== TG 14:0_38:6 ==

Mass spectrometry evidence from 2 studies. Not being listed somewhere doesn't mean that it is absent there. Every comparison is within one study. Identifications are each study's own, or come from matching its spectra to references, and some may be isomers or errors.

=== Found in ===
  breast cancer cell lines (Homo sapiens); 1 study
  EO771 cells (Mus musculus); 1 study

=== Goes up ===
  mouse EO771 breast cancer cells | palmitoleic acid (5 µM, 2 days) vs DMSO | 3.5x (n=3)